## Grain metabolites of black versus non-pigmented Asian rice (Oryza sativa) varieties

Unmilled grains of black-pericarp rice varieties from several Asian countries were compared with those of non-pigmented (brown) varieties by untargeted liquid chromatography–mass spectrometry. Black rice owes its colour to anthocyanins, chiefly cyanidin glycosides, that accumulate in the bran layers. Each variety contributes one sample, so the comparison is between groups of genetically diverse varieties.

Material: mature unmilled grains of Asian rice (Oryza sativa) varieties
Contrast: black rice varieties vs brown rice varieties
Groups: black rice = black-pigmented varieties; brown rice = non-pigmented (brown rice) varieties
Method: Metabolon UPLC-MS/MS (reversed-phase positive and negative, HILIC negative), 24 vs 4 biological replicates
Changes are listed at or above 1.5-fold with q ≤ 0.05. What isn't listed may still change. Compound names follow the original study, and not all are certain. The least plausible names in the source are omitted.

Of 445 compounds tested, 64 were higher and 49 lower in “black rice” than in “brown rice”.

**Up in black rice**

| name | fold change | consistent replicates | q |
| --- | --- | --- | --- |
| 2,4,6-Trihydroxybenzoic acid | 1300x | 24/24 | 6e-18 |
| Protocatechuic acid | 570x | 24/24 | 9e-21 |
| Taxifolin | 340x | 24/24 | 7e-16 |
| Eriodictyol | 210x | 24/24 | 9e-08 |
| Isocitric lactone | 48x | 24/24 | 0.001 |
| Vanillic acid | 16x | 24/24 | 1e-10 |
| Carotene diol | 13x | 24/24 | 4e-06 |
| Feruloylquinic acid | 13x | 24/24 | 0.0007 |
| AMP | 12x | 23/24 | 1e-05 |
| Pheophytin a | 11x | 23/24 | 0.003 |
| Acetylcholine | 7.8x | 24/24 | 0.003 |
| Glutathione | 7.7x | 24/24 | 0.0008 |
| N-Acetylhistidine | 7.2x | 21/24 | 0.01 |
| Pheophorbide A | 6.7x | 23/24 | 0.006 |
| Glutamine | 6.3x | 23/24 | 0.003 |
| Tyramine | 5.9x | 24/24 | 0.003 |
| 5'-Deoxy-5'-(methylsulfinyl)adenosine | 5.6x | 24/24 | 0.0001 |
| Desaminotyrosine | 5.2x | 24/24 | 4e-06 |
| Caffeic acid | 5.2x | 24/24 | 0.001 |
| Chrysoeriol | 5.2x | 24/24 | 0.003 |
| Phosphocholine | 5x | 21/24 | 0.007 |
| Tryptamine | 4.5x | 21/23 | 0.01 |
| 4-Hydroxyphenyllactic acid | 3.6x | 23/24 | 0.005 |
| Deoxyadenosine | 3.5x | 24/24 | 0.0008 |
| Azelaic acid | 3.5x | 23/24 | 0.008 |
| Pyridoxine | 3.4x | 23/24 | 0.004 |
| Trehalose | 3.3x | 24/24 | 0.006 |
| Nicotinamide | 3.3x | 24/24 | 7e-05 |
| Sinapic acid | 3.3x | 23/24 | 0.008 |
| 3-Hydroxyhexanoic acid | 3.2x | 23/23 | 0.004 |
| Riboflavin | 3x | 24/24 | 5e-05 |
| Cer 18:0;O2/16:0 | 2.9x | 24/24 | 0.001 |
| Glucose | 2.9x | 24/24 | 0.0002 |
| Quinic acid | 2.9x | 22/24 | 0.05 |
| Sphinganine | 2.9x | 24/24 | 0.0001 |
| MGDG 16:0_18:2 (tentative) | 2.8x | 23/24 | 0.007 |
| 3-Hydroxyoctanoic acid | 2.8x | 22/24 | 0.02 |
| Cys-Gly | 2.8x | 19/19 | 0.04 |
| LPE 18:0 | 2.7x | 24/24 | 0.006 |
| Sebacic acid | 2.6x | 21/24 | 0.03 |
| 2-Hydroxyadipic acid | 2.5x | 24/24 | 0.002 |
| Cer 18:1;O2/16:0 | 2.5x | 23/24 | 0.03 |
| Dimethylglycine | 2.3x | 24/24 | 0.01 |
| Suberic acid | 2.3x | 24/24 | 0.005 |
| Gentisic acid 5-glucoside | 2.2x | 23/24 | 0.04 |
| 2'-O-Methyladenosine | 2.1x | 24/24 | 0.02 |
| Deoxycytidine | 2.1x | 24/24 | 0.01 |
| Phosphate | 2.1x | 23/24 | 0.006 |
| Tartronic acid | 2x | 24/24 | 0.006 |
| N-Acetylglutamine | 1.9x | 24/24 | 0.04 |
| Aconitic acid | 1.8x | 23/24 | 0.009 |
| Maleic acid | 1.8x | 24/24 | 0.002 |
| Phytosphingosine | 1.8x | 24/24 | 0.02 |
| CAR 2:0 | 1.8x | 24/24 | 0.02 |
| Arabinose | 1.7x | 24/24 | 0.007 |
| N-Acetylalanine | 1.6x | 23/24 | 0.04 |
| 3-Methylglutaric acid or 2-Methylglutaric acid | 1.6x | 22/24 | 0.02 |

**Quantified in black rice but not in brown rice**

| compound | replicates detected |
| --- | --- |
| Isocitric acid | 24/24 |
| 3,4-Dihydroxybenzaldehyde | 24/24 |
| Apigenin 7-glucoside | 23/24 |
| Galacturonic acid | 23/24 |
| Naringenin | 24/24 |
| Luteolin | 24/24 |
| Heme | 24/24 |

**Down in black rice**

| compound | fold change | consistent replicates | q |
| --- | --- | --- | --- |
| N-Acetyltryptophan | 12x | 5/5 | 0.0001 |
| Agmatine | 6.5x | 24/24 | 0.008 |
| LPI 16:0 | 5.1x | 24/24 | 0.0001 |
| LPI 18:1 | 4.9x | 23/23 | 0.0003 |
| 4-Hydroxybenzyl alcohol | 4.8x | 24/24 | 0.0001 |
| Kynurenine | 4.7x | 23/23 | 1e-05 |
| gamma-Glutamyl-2-aminobutyric acid | 4.5x | 17/18 | 0.04 |
| LPC 18:3 (tentative) | 4.5x | 24/24 | 0.002 |
| DGMG 18:2 (tentative) | 3.8x | 24/24 | 0.03 |
| LPG 18:3 (tentative) | 3.8x | 22/22 | 0.0005 |
| LPI 18:2 (tentative) | 3.5x | 24/24 | 7e-05 |
| LPE 18:2 (tentative) | 3.5x | 24/24 | 0.002 |
| Putrescine | 3.2x | 24/24 | 0.004 |
| Kynurenic acid | 2.8x | 18/18 | 0.002 |
| LPC 18:2 | 2.8x | 24/24 | 0.002 |
| ADMA or SDMA | 2.7x | 24/24 | 0.0008 |
| Hypoxanthine | 2.6x | 24/24 | 0.002 |
| N-Acetylarginine | 2.6x | 24/24 | 0.002 |
| N-Monomethylarginine | 2.5x | 24/24 | 0.001 |
| Pyroglutamic acid | 2.5x | 24/24 | 0.001 |
| 2-Hydroxy-3-methylpentanoic acid | 2.4x | 24/24 | 0.01 |
| Pterin | 2.4x | 21/21 | 0.001 |
| N-Acetylasparagine | 2.4x | 23/24 | 0.01 |
| LPC 16:1 (tentative) | 2.3x | 24/24 | 0.001 |
| Pantoic acid | 2.3x | 21/24 | 0.01 |
| Oxindole-3-acetic acid | 2.3x | 22/24 | 0.03 |
| Uridine | 2.2x | 24/24 | 2e-06 |
| 2-Oxoglutaric acid | 2.1x | 23/23 | 0.006 |
| MGMG 18:3 (tentative) | 2.1x | 24/24 | 0.002 |
| N6-Methyllysine | 2x | 14/15 | 0.04 |
| Thymidine | 2x | 22/22 | 0.01 |
| LPA 18:2 (tentative) | 1.9x | 24/24 | 0.0009 |
| 4-Hydroxycinnamic acid | 1.9x | 24/24 | 0.001 |
| Hexadecanedioic acid | 1.9x | 22/24 | 0.01 |
| Syringaldehyde | 1.9x | 24/24 | 0.004 |
| Cysteic acid | 1.8x | 23/24 | 0.02 |
| PA 18:2_18:2 (tentative) | 1.7x | 21/24 | 0.04 |
| LPG 18:2 (tentative) | 1.7x | 24/24 | 0.004 |
| Glycerophosphoserine (tentative) | 1.7x | 23/24 | 0.003 |
| N-Acetyltyrosine | 1.7x | 21/22 | 0.009 |
| 2,4-Dihydroxybutanoic acid | 1.7x | 23/24 | 0.007 |
| Thiamine | 1.7x | 24/24 | 0.01 |
| Adenine | 1.6x | 22/24 | 0.03 |
| PA 16:0_18:2 (tentative) | 1.6x | 22/24 | 0.03 |
| Sphingadienine | 1.6x | 23/24 | 0.04 |
| Cysteinesulfinic acid | 1.6x | 24/24 | 0.02 |
| Maltitol or Lactitol or Cellobiitol or Palatinitol | 1.6x | 24/24 | 0.02 |
| 3-Indoleglyoxylic acid | 1.6x | 24/24 | 0.05 |
| 2-Hydroxyisocaproic acid | 1.5x | 19/21 | 0.04 |

The largest increases in black rice are phenolics: 2,4,6-trihydroxybenzoic acid and protocatechuic acid, both derived from cyanidin breakdown, and the flavonoid intermediates taxifolin and eriodictyol, alongside vanillic, caffeic and feruloylquinic acids. Naringenin and luteolin are detected in black rice but not in brown rice. Several lysophospholipids, including lysophosphatidylinositols and LPC 18:3, are lower in black rice.